## TG 48:2

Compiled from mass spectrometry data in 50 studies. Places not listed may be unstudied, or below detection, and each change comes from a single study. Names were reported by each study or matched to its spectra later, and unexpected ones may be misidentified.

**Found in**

blood plasma (Homo sapiens): 8 studies
blood serum (Homo sapiens): 3 studies
liver (Mus musculus): 2 studies
young adult (Caenorhabditis elegans): 1 study
adult (Caenorhabditis elegans): 1 study
cultured cells (Chaetoceros tenuissimus): 1 study
blood plasma (Gadus morhua): 1 study
cultured cells (Gephyrocapsa oceanica): 1 study
blood (Homo sapiens): 1 study
Huh7 cells (Homo sapiens): 1 study
aortic valve (Homo sapiens): 1 study
HEK293T cells (Homo sapiens): 1 study
skeletal muscle (Homo sapiens): 1 study
heart left ventricle (Homo sapiens): 1 study
breast cancer cell lines (Homo sapiens): 1 study
neuroblastoma PDX-derived organoid cells (Homo sapiens): 1 study
urine (Homo sapiens): 1 study
breast milk (Homo sapiens): 1 study
SH-SY5Y cells (Homo sapiens): 1 study
saliva (Homo sapiens): 1 study
THP-1 macrophages (Homo sapiens): 1 study
esophageal squamous cell carcinoma cells (Homo sapiens): 1 study
OVCAR-8 cells (Homo sapiens): 1 study
monocyte-derived macrophages (Homo sapiens with Mycobacterium tuberculosis): 1 study
embryonic fibroblasts (Mus musculus): 1 study
gastrocnemius muscle (Mus musculus): 1 study
C2C12 cells (Mus musculus): 1 study
heart (Mus musculus): 1 study
inner ear (Mus musculus): 1 study
blood plasma (Mus musculus): 1 study
brown adipose tissue (Mus musculus): 1 study
skin (Mus musculus): 1 study
alveolar macrophages (Mus musculus): 1 study
cultured cells (Mycolicibacterium smegmatis): 1 study
ovary (Mytilus edulis): 1 study
testis (Mytilus edulis): 1 study
left ventricle (Papio anubis): 1 study
cultured cells (Saccharomyces cerevisiae): 1 study
cultured cells (Schizosaccharomyces pombe): 1 study
leaf (Solanum lycopersicum): 1 study
fruit pericarp (Solanum lycopersicum): 1 study
berry (Vitis vinifera): 1 study
ocean water column (microbial community): 1 study

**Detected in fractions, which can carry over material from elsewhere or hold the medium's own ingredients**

adult, cuticle surface (Drosophila melanogaster): 1 study
liver, microsomes (Gadus morhua): 1 study
Huh7 cells, Golgi apparatus (Homo sapiens): 1 study
skin surface, fingerprint residue (Homo sapiens): 1 study
blood plasma, very-low-density lipoproteins (Homo sapiens): 1 study

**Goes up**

fasting blood plasma from people; congenital lipodystrophy vs healthy controls: 1.6-fold (n=14)
blood plasma of healthy adult volunteers; 4 h after high-carbohydrate breakfast vs fasted baseline: 3.5-fold (n=10)
blood plasma of healthy adult volunteers; 9 h into high-carbohydrate meal feeding vs fasted baseline: 2.5-fold (n=9)
Mycolicibacterium smegmatis mc2 155 cells grown to mid-log phase in 7H9 medium; patA deletion vs wild type: 1.5-fold (n=6)
megakaryocytes from bone marrow of C57BL/6J mice; day 7 thrombopoietin culture vs freshly isolated day 0: 3.7-fold (n=3)

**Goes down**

SV40 large T-immortalized mouse embryonic fibroblasts; A769662 (8 h) vs DMSO: 2.1-fold (n=3)
SV40 large T-immortalized mouse embryonic fibroblasts; TOFA (8 h) vs DMSO: 4.8-fold (n=3)
SV40 large T-immortalized mouse embryonic fibroblasts; TOFA plus erastin vs erastin alone (8 h): 6.8-fold (n=3)

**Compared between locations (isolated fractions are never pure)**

Mytilus edulis; ovary vs testis: 7.4-fold higher (n=43)